Isopentenyladenine

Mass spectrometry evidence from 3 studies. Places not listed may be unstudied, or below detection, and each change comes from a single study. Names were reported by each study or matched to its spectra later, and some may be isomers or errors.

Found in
leaf (Polygonatum kingianum) [1 study]
leaf (Zea mays) [1 study]

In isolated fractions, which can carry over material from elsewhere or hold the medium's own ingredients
root apoplastic fluid, culture medium (Brassica rapa with Pseudomonas sp.) [1 study]